**PE O-38:7**

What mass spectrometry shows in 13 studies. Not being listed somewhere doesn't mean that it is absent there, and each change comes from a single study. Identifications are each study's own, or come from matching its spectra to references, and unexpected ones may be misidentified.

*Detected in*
  blood serum (Homo sapiens) — 2 studies
  myometrium (Homo sapiens) — 1 study
  neuroblastoma PDX-derived organoid cells (Homo sapiens) — 1 study
  urine (Homo sapiens) — 1 study
  blood plasma (Homo sapiens) — 1 study
  esophageal squamous cell carcinoma cells (Homo sapiens) — 1 study
  brain organoids (Homo sapiens) — 1 study
  C2C12 cells (Mus musculus) — 1 study
  inner ear (Mus musculus) — 1 study
  brown adipose tissue (Mus musculus) — 1 study
  kidney (Mus musculus) — 1 study
  cerebral cortex (Mus musculus) — 1 study

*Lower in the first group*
  Scd1 knockout vs wild type, both differentiated with 10 µM oleic acid, in mouse C2C12 cells: 1.5-fold (n=3)